**Leaf surface metabolites of lettuce genotypes one day after inoculation with Escherichia coli O157:H7, by GC-MS**

Leaves of many lettuce genotypes were dipped in, and infiltrated with, a washed suspension of the enterohaemorrhagic Escherichia coli O157:H7 strain 86-24 in water containing Silwet L-77. One day later the leaf surface was rinsed and the filter-sterilized rinse was analysed by gas chromatography–mass spectrometry. O157:H7 can persist on leafy greens and has caused outbreaks linked to lettuce. The rinse therefore holds plant exudates together with anything released by the bacteria.

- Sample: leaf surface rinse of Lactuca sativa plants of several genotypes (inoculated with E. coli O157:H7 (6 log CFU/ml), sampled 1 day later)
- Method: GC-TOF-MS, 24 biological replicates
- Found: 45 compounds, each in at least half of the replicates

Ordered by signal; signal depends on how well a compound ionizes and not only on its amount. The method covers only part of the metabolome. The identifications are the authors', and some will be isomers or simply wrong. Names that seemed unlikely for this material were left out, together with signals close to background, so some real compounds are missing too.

| rank | compound |
| --- | --- |
| 1 | Pyroglutamic acid |
| 2 | Fructose |
| 3 | Malic acid |
| 4 | Leucine |
| 5 | Phosphate |
| 6 | Isoleucine |
| 7 | Serine |
| 8 | Alanine |
| 9 | Glycerol |
| 10 | Ethanolamine |
| 11 | Glucose |
| 12 | Phenylalanine |
| 13 | Aspartic acid |
| 14 | myo-Inositol |
| 15 | Valine |
| 16 | Xylose |
| 17 | Tyrosine |
| 18 | Quinic acid |
| 19 | Proline |
| 20 | Succinic acid |
| 21 | Threonine |
| 22 | Lysine |
| 23 | Ribose |
| 24 | Putrescine |
| 25 | Methionine |
| 26 | Urea |
| 27 | Glutamic acid |
| 28 | Tryptophan |
| 29 | Shikimic acid |
| 30 | Ornithine |
| 31 | Glycine |
| 32 | Adenine |
| 33 | beta-Alanine |
| 34 | Asparagine |
| 35 | Nicotinic acid |
| 36 | Erythronic acid |
| 37 | Myristic acid |
| 38 | Lactic acid |
| 39 | Uracil |
| 40 | Arachidic acid |
| 41 | Behenic acid |
| 42 | Sucrose |
| 43 | Galacturonic acid |
| 44 | Uridine |
| 45 | 4-Hydroxybenzoic acid |

Pyroglutamic acid leads the list, though in GC-MS much of it comes from glutamine and glutamate during derivatization. Fructose, malic acid, leucine and phosphate follow, and sucrose is detected only at a low level. Because the rinse was filter-sterilized, bacterial cells were removed, but compounds they secreted would remain.